Metabolome of white blood cell pellets from patients after allogeneic stem cell transplantation (placebo arm)

Dried pellets of white blood cells were collected from patients in the placebo arm of a randomized trial of long-term azithromycin after allogeneic hematopoietic stem cell transplantation for blood cancers; the trial found more relapses with azithromycin. After transplantation, the circulating white cells derive largely from the donor's stem cells. Samples were taken at acute graft-versus-host disease or around day 100 and profiled by untargeted liquid chromatography-mass spectrometry.

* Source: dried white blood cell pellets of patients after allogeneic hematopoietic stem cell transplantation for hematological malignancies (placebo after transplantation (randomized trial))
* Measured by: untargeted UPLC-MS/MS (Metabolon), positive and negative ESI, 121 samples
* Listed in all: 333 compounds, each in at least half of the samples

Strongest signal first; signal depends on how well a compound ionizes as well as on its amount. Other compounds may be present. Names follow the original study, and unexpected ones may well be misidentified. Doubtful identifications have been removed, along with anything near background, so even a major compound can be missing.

Stearic acid; Palmitic acid; PC 16:0_18:1; SM 34:1;O2; Leucine; Phosphate; PC 16:0_18:2; SM 18:1;O2/24:1 or SM 18:2;O2/24:0 (tentative); PC 18:0_18:1; Arginine.
PC 16:0_16:0; PS 18:0_18:1; Methionine; PE P-18:0/20:4 (tentative); Phenylalanine; Glutamic acid; Isoleucine; LacCer 18:1;O2/16:0; PE 18:0_20:4; PC 16:0_20:4.
PS 18:0_20:4; PE P-16:0/20:4 (tentative); Lysine; PE 18:0_18:1; SM 18:1;O2/24:0; Proline; Sulfate (tentative); PC 18:0_20:4: seen in 119 of 121; Alanine; SM 18:1;O2/22:0 (tentative).
AMP; Phosphocholine; LacCer 18:1;O2/24:1 (tentative); PE P-16:0/18:1 (tentative); Choline; PC 18:1_18:2 (tentative): seen in 118 of 121; PE 16:0_18:1; Valine: seen in 120 of 121; SM 42:3;O2 (tentative); Tyrosine.
PC 16:0_18:0; Glutamine; PE P-18:0/18:1: seen in 120 of 121; Arachidic acid; Taurine; Creatine; Lactic acid; Citric acid; PE 16:0_20:4 (tentative); PI 18:0_20:4.
Threonine; Cer 18:1;O2/16:0; SM 18:1;O2/18:0; Heptadecanoic acid; SM 18:1;O2/22:1 or SM 18:2;O2/22:0 or SM 16:1;O2/24:1 (tentative): seen in 120 of 121; PC 16:0_16:1 (tentative); Glycerophosphocholine; Asparagine; Serine; Hypoxanthine.
CAR 2:0; SM 38:1;O2 (tentative): seen in 120 of 121; Cholesterol; PS 18:0_18:2; Malic acid; Carnitine; Aspartic acid; SM 18:0;O2/16:0 (tentative); Inosine; Glutathione: seen in 120 of 121.
PC 16:0_22:6; Betaine: seen in 116 of 121; Guanine; SM 18:1;O2/14:0 or SM 16:1;O2/16:0 (tentative); Tryptophan; SM 18:2;O2/16:0 or SM 18:1;O2/16:1 (tentative); Cer 42:3;O2 (tentative): seen in 120 of 121; Ornithine; Histidine: seen in 117 of 121; PE 18:1_18:2 (tentative).
PE 16:0_18:2; Uridine; PE 16:0_22:6 (tentative); Nicotinamide; Sphingosine; SM 33:1;O2 (tentative): seen in 120 of 121; LacCer 18:1;O2/22:0 (tentative): seen in 119 of 121; PC P-16:0/18:1 (tentative); Phosphoethanolamine; N-Acetylmethionine.
12-HETE: seen in 119 of 121; CAR 16:0; PE P-16:0/18:2 (tentative); GMP; 3-Phosphoglyceric acid; SM 18:1;O2/18:1 or SM 18:2;O2/18:0; PE 18:0_22:6 (tentative); Leu-Ala; SM 18:1;O2/23:0 (tentative): seen in 119 of 121; Glycine.
PC 18:0_22:6; PC 14:0_16:0: seen in 120 of 121; CAR 18:1: seen in 120 of 121; Thr-Phe: seen in 120 of 121; Thioproline; Gly-Val; Ala-Leu: seen in 118 of 121; Citrulline; Pyroglutamic acid; HexCer 18:1;O2/16:0: seen in 120 of 121.
SM 41:2;O2 (tentative): seen in 119 of 121; PC P-16:0/16:0 (tentative): seen in 120 of 121; SM 35:1;O2: seen in 120 of 121; Arachidonic acid; Cysteine; Cer 18:1;O2/18:0 (tentative): seen in 120 of 121; Leu-Gly: seen in 120 of 121; PC 18:2_18:2: seen in 119 of 121; Creatinine; N6,N6-Dimethyllysine: seen in 102 of 121.
DG 18:0_20:4 (tentative): seen in 118 of 121; PS 16:0_18:1: seen in 120 of 121; CAR 18:0: seen in 119 of 121; LPC 16:0: seen in 120 of 121; SM 38:2;O2 (tentative): seen in 119 of 121; Ergothioneine; Val-Leu: seen in 117 of 121; Cys-Gly: seen in 113 of 121; Sphinganine: seen in 120 of 121; IMP: seen in 118 of 121.
PE 18:2_20:4 (tentative): seen in 116 of 121; Pyroglutamine (tentative): seen in 120 of 121; LPE 20:4 (tentative); Gly-Leu: seen in 116 of 121; Val-Gln: seen in 120 of 121; Deoxycarnitine: seen in 120 of 121; PC 18:1_22:6 (tentative): seen in 119 of 121; Phosphoenolpyruvic acid: seen in 120 of 121; Cer 18:2;O2/16:0 (tentative): seen in 117 of 121; Dihydroxyacetone phosphate.
Glucose; Cer 40:2;O2 (tentative): seen in 105 of 121; FA 18:3; 13-HODE or 9-HODE: seen in 112 of 121; SM 18:2;O2/24:2 (tentative): seen in 115 of 121; SM 39:1;O2 (tentative): seen in 114 of 121; Cer 18:0;O2/16:0: seen in 118 of 121; Hydroxyproline: seen in 118 of 121; N-Acetylneuraminic acid; PC P-16:0/18:2 (tentative): seen in 100 of 121.
SM 40:3;O2 (tentative): seen in 114 of 121; SM 18:0;O2/22:0 (tentative): seen in 112 of 121; Spermidine; N6-Methyllysine: seen in 114 of 121; CAR 3:0: seen in 119 of 121; Sedoheptulose 7-phosphate: seen in 118 of 121; SM 36:0;O2 (tentative): seen in 116 of 121; PI 18:0_18:2: seen in 111 of 121; LPE 18:1; 2'-CMP or 3'-CMP: seen in 117 of 121.
beta-Citrylglutamic acid: seen in 120 of 121; Ile-Gly: seen in 119 of 121; Cer 32:1;O2 (tentative): seen in 116 of 121; LPE P-16:0 (tentative): seen in 119 of 121; Threonic acid: seen in 111 of 121; Stachydrine: seen in 120 of 121; 3'-AMP: seen in 116 of 121; Sphingadienine: seen in 115 of 121; Adenosine; LacCer 18:1;O2/18:0 (tentative): seen in 84 of 121.
Val-Gly: seen in 96 of 121; CMP; N-Acetylglucosamine or N-Acetylgalactosamine; Cer 18:0;O2/18:0 (tentative): seen in 105 of 121; Guanosine: seen in 120 of 121; Xanthine; N-Acetylthreonine: seen in 117 of 121; myo-Inositol: seen in 118 of 121; N-Acetylalanine: seen in 115 of 121; Hypotaurine: seen in 114 of 121.
FA 22:1: seen in 120 of 121; Spermine: seen in 117 of 121; PE 16:0_16:0 (tentative): seen in 108 of 121; PE 18:2_18:2 (tentative): seen in 116 of 121; Erythronic acid (tentative): seen in 108 of 121; 5-Aminovaleric acid betaine: seen in 117 of 121; beta-Alanine: seen in 112 of 121; LPE 18:0: seen in 115 of 121; Phe-Ala: seen in 119 of 121; LPI 18:0: seen in 119 of 121.
SM 38:0;O2 (tentative): seen in 96 of 121; UDP-glucose or UDP-galactose: seen in 111 of 121; CAR 18:2 (tentative): seen in 112 of 121; Lys-Leu: seen in 112 of 121; PE 16:0_18:0 (tentative): seen in 104 of 121; LPE 16:0: seen in 117 of 121; Gln-Leu: seen in 104 of 121; N1-Acetylspermidine: seen in 118 of 121; N-Acetylserine; N-Acetylglutamine: seen in 117 of 121.
Docosahexaenoic acid: seen in 108 of 121; Leu-Gln (tentative): seen in 118 of 121; 3'-GMP: seen in 114 of 121; Cer 18:2;O2/18:0 (tentative): seen in 101 of 121; SM 37:1;O2 (tentative): seen in 103 of 121; 2-Methylcitric acid or Homocitric acid; DG 18:1_18:2: seen in 113 of 121; N6,N6,N6-Trimethyllysine: seen in 117 of 121; Methionine sulfoxide; Glutathione disulfide: seen in 101 of 121.
Glucosamine 6-phosphate: seen in 102 of 121; SM 18:1;O2/16:0;O: seen in 108 of 121; Glyceric acid: seen in 106 of 121; PI 16:0_20:4 (tentative): seen in 103 of 121; 2'-UMP (tentative): seen in 109 of 121; CAR 14:0: seen in 112 of 121; LPE P-18:0 (tentative): seen in 118 of 121; gamma-Glu-Leu: seen in 117 of 121; N6-Acetyllysine: seen in 113 of 121; FA 22:5: seen in 82 of 121.
Phe-Gly: seen in 116 of 121; LPS 18:0 (tentative): seen in 114 of 121; SPB 16:1;O2 (tentative): seen in 110 of 121; Cer 35:1;O2 (tentative): seen in 101 of 121; Kynurenine: seen in 119 of 121; 1-Methylnicotinamide: seen in 115 of 121; N-Acetylmethionine sulfoxide: seen in 118 of 121; Uric acid: seen in 120 of 121; DG 18:1_20:4 (tentative): seen in 84 of 121; Glucose 6-phosphate: seen in 88 of 121.
Gly-Ile: seen in 108 of 121; CAR 17:0 (tentative): seen in 112 of 121; Pseudouridine: seen in 119 of 121; Methyl phosphate: seen in 118 of 121; 2-Oxoglutaric acid: seen in 115 of 121; 2,3-Bisphosphoglyceric acid: seen in 88 of 121; 2-Hydroxyglutaric acid; Histamine: seen in 84 of 121; Aconitic acid: seen in 106 of 121; N-Acetyltaurine: seen in 112 of 121.
Maltotriose: seen in 105 of 121; LPE 18:2 (tentative): seen in 118 of 121; SM 18:0;O2/14:0 (tentative): seen in 101 of 121; Heptanoic acid: seen in 114 of 121; Phenol sulfate: seen in 116 of 121; SM 18:2;O2/23:1 (tentative): seen in 84 of 121; Pantothenic acid: seen in 115 of 121; CDP-ethanolamine: seen in 102 of 121; Cysteine-glutathione disulfide: seen in 112 of 121; C-Glycosyltryptophan: seen in 115 of 121.
O-Sulfotyrosine: seen in 115 of 121; Fumaric acid: seen in 98 of 121; PC P-16:0/16:1 (tentative): seen in 87 of 121; UMP: seen in 101 of 121; Trigonelline: seen in 105 of 121; LPI 20:4 (tentative): seen in 108 of 121; S1P: seen in 98 of 121; LPC 18:0: seen in 89 of 121; PC 14:0_20:4 (tentative): seen in 100 of 121; Orotic acid: seen in 111 of 121.
alpha-Tocopherol: seen in 81 of 121; Carboxyethyl-GABA: seen in 107 of 121; gamma-Glu-Gln: seen in 110 of 121; Pipecolic acid: seen in 98 of 121; CAR 16:1 (tentative): seen in 109 of 121; N-Acetylisoputreanine: seen in 110 of 121; 3-Hydroxy-3-methylglutaric acid: seen in 94 of 121; SM 32:2;O2 (tentative): seen in 101 of 121; 3'-UMP: seen in 85 of 121; N1-Acetylspermine: seen in 91 of 121.
N-Acetylglucosaminylasparagine: seen in 119 of 121; N-Acetylaspartic acid: seen in 111 of 121; LPE P-18:1 (tentative): seen in 99 of 121; Maltose: seen in 85 of 121; Uracil: seen in 77 of 121; N-Stearoyltaurine: seen in 99 of 121; Tyr-Gly: seen in 112 of 121; UDP: seen in 110 of 121; Cystathionine: seen in 107 of 121; His-Ala: seen in 81 of 121.
Serotonin: seen in 83 of 121; Ketoleucine: seen in 70 of 121; gamma-Glu-Cys: seen in 95 of 121; UDP-glucuronic acid: seen in 113 of 121; LPC 18:1: seen in 87 of 121; Glycerol 3-phosphate: seen in 116 of 121; Quinolinic acid: seen in 108 of 121; Ribose 5-phosphate: seen in 68 of 121; Glycerophosphoinositol (tentative): seen in 117 of 121; CAR 6:0: seen in 81 of 121.
5'-Methylthioadenosine: seen in 111 of 121; S-Adenosylhomocysteine: seen in 106 of 121; CAR 15:0 (tentative): seen in 84 of 121; 3-Hydroxyisovaleric acid: seen in 78 of 121; Benzoic acid: seen in 83 of 121; CAR 4:0;OH: seen in 109 of 121; Sphinganine 1-phosphate: seen in 74 of 121; Mannonic acid (tentative): seen in 70 of 121; Glycerophosphoethanolamine: seen in 109 of 121; DG 16:0_18:2 (tentative): seen in 64 of 121.
CDP-choline: seen in 91 of 121; Cholest-4-en-3-one: seen in 77 of 121; FA 22:2: seen in 90 of 121; GDP: seen in 78 of 121; 4-Hydroxyphenyllactic acid: seen in 79 of 121; N-Acetylglutamic acid: seen in 82 of 121; Dimethylglycine: seen in 73 of 121; Glycerophosphoserine (tentative): seen in 91 of 121; Phytosphingosine: seen in 95 of 121; LPC 16:0 (tentative): seen in 71 of 121.
SM 18:2;O2/18:1 (tentative): seen in 61 of 121; Stearoyl ethanolamide: seen in 99 of 121; Indole-3-carboxaldehyde: seen in 90 of 121; Cysteinylglycine disulfide (tentative): seen in 86 of 121; Mannose 6-phosphate: seen in 63 of 121; CAR 12:0: seen in 80 of 121; p-Cresol sulfate: seen in 66 of 121; CAR 20:2 (tentative): seen in 61 of 121; Ophthalmic acid: seen in 80 of 121; Glycerophosphoglycerol: seen in 78 of 121.
Hippuric acid: seen in 68 of 121; Succinylcarnitine: seen in 73 of 121; CAR 8:0: seen in 74 of 121; FAD: seen in 81 of 121; CAR 24:0 (tentative): seen in 64 of 121; 3-Dehydrosphinganine: seen in 73 of 121; 2-O-Methylascorbic acid: seen in 63 of 121; CMPF: seen in 70 of 121; Hypaphorine: seen in 61 of 121; 2',3'-Cyclic UMP: seen in 64 of 121.
Pyridoxal: seen in 66 of 121; Galactosylhydroxylysine: seen in 68 of 121; Trp-Gly: seen in 62 of 121.

Membrane lipids dominate. These include phosphatidylcholines, arachidonate-bearing ethanolamine plasmalogens, phosphatidylserines, sphingomyelins and lactosylceramides, together with intracellular metabolites such as AMP, phosphocholine and glutathione. The free stearic and palmitic acid at the very top may partly reflect sample handling, and dried pellets can carry some residual plasma. The 121 samples come from about 110 patients, so some patients contributed more than one sample.